# Trp-Phe

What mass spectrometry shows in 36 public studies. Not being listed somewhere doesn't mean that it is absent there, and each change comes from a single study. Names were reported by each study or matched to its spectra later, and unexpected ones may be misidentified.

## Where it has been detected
  feces (Mus musculus)	4 studies
  blood plasma (Homo sapiens)	2 studies
  intestinal contents (Mus musculus)	2 studies
  intestinal contents (Acrossocheilus fasciatus)	1 study
  cultured cells (Alexandrium pacificum)	1 study
  fruiting body (Auricularia heimuer)	1 study
  cultured cells (Bacillus siamensis)	1 study
  intestine (Ctenopharyngodon idella)	1 study
  hindgut (Cyprinus carpio)	1 study
  hindgut (Cyprinus carpio with Aeromonas hydrophila)	1 study
  intestinal contents (Cyprinus carpio)	1 study
  bulbil (Dioscorea polystachya)	1 study
  cultured cells (Escherichia coli)	1 study
  cecal contents (Gallus gallus)	1 study
  jejunal contents (Gallus gallus)	1 study
  vagina (Homo sapiens)	1 study
  blood serum (Homo sapiens)	1 study
  diabetic foot ulcer (Homo sapiens with Staphylococcus aureus)	1 study
  feces (Homo sapiens)	1 study
  intestinal contents (Micropterus salmoides)	1 study
  liver (Mus musculus)	1 study
  colon (Mus musculus)	1 study
  colon contents (Mus musculus)	1 study
  root (Nicotiana tabacum)	1 study
  rumen fluid (Ovis aries)	1 study
  intestinal contents (Siniperca chuatsi)	1 study
  sausage (Sus scrofa)	1 study
  anther (Triticum aestivum with Fusarium graminearum)	1 study
  fermented vegetable (microbial community with Brassica napus with Allium chrysanthum)	1 study

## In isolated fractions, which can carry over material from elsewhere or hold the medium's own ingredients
  cultured cells, culture medium (Enterococcus faecium)	1 study
  leaf surface, surface exudates (Lactuca sativa with Escherichia coli)	1 study

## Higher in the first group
  Huang Suan fermented vegetable made from young rapeseed pods and Allium chrysanthum; fermentation day 5 vs day 0: 2.1× (n=3)
  Huang Suan fermented vegetable made from young rapeseed pods and Allium chrysanthum; fermentation day 10 vs day 0: 2.1× (n=3)
  Huang Suan fermented vegetable made from young rapeseed pods and Allium chrysanthum; fermentation day 15 vs day 0: 2.1× (n=3)
  Huang Suan fermented vegetable made from young rapeseed pods and Allium chrysanthum; fermentation day 20 vs day 0: 2.3× (n=3)
  preservative-free low-temperature pork sausage in natural porcine casing; storage at 20 °C for 4 days vs day 0: 2.8× (n=6)
  preservative-free low-temperature pork sausage in natural porcine casing; storage at 20 °C for 6 days vs day 0: 5.4× (n=6)
  preservative-free low-temperature pork sausage in natural porcine casing; storage at 20 °C for 8 days vs day 0: 9.1× (n=6)
  preservative-free low-temperature pork sausage in natural porcine casing; storage at 20 °C for 10 days vs day 0: 14× (n=6)
  preservative-free low-temperature pork sausage in natural porcine casing; storage at 20 °C for 12 days vs day 0: 18× (n=6)

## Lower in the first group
  anthers of Triticum aestivum plants at flowering; Fusarium graminearum co-culture 24 h vs 0 h: 1.8× (n=3)
  bulbils of field-grown Tiegun yam (Dioscorea polystachya); expansion stage (115 days) vs initiation stage (70 days): 3.4× (n=6)
  LB broth culture supernatant for Sphingomonas paucimobilis; Sphingomonas paucimobilis-conditioned vs uninoculated LB medium: 3.5× (n=3)